# Metabolites annotated in human blood plasma from COVID-19 and non-COVID hospital patients (LC-MS, negative ion mode)

Blood plasma was collected from adults arriving at a hospital emergency unit during the first COVID-19 wave in Spain. The cohort included people without COVID-19 and patients who tested positive and went on to be asymptomatic or to have mild, severe or fatal disease. Follow-up samples were also taken after discharge from hospitalized patients with mild disease. Methanol extracts were analysed by reversed-phase liquid chromatography with tandem mass spectrometry in negative ion mode, and compounds were named by matching their fragmentation spectra to libraries.

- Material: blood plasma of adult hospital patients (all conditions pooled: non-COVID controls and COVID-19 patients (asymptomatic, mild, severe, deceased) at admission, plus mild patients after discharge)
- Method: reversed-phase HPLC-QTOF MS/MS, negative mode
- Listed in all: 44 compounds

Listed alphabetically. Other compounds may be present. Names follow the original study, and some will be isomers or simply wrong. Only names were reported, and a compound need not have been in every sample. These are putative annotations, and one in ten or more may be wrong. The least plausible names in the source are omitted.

- 3-Hydroxybutyric acid
- 3-Hydroxyphenylacetic acid
- 5alpha-Pregnane-3alpha,17-diol-20-one 3-sulfate
- Acetaminophen sulfate
- alpha-Linolenic acid
- Androstenediol 3-sulfate
- Bilirubin
- Citric acid
- CMPF
- Dehydroepiandrosterone sulfate
- Epiandrosterone sulfate
- FA 24:1
- Glucose
- Glycocholic acid
- Glycodeoxycholic acid
- Glycoursodeoxycholic acid
- Hippuric acid
- Hypoxanthine
- Indoxyl sulfate
- Kynurenic acid
- Linoleic acid
- LPC 16:0
- LPC 16:1
- LPC 18:0
- LPC 18:1
- LPE 16:0
- LPE 18:1
- LPE 18:2
- LPE 20:4
- LPE 22:6
- N-Acetyltryptophan
- Palmitic acid
- Palmitoleic acid
- PC 16:0_18:2
- PC 16:0_20:4
- PE O-18:1_22:6
- Phenylacetylglutamine
- Phosphate
- Pyroglutamic acid
- Taurocholic acid
- Taurodeoxycholic acid
- Tryptophan
- Uric acid
- Xanthine

The list features conjugated bile acids (glycine and taurine forms), sulfated steroids such as DHEA sulfate, and lysophospholipids. Several compounds made largely by gut microbes or from diet, including indoxyl sulfate, hippuric acid, phenylacetylglutamine and CMPF, are also present. Acetaminophen sulfate reflects paracetamol use by some patients, and names are library matches, not confirmed with standards.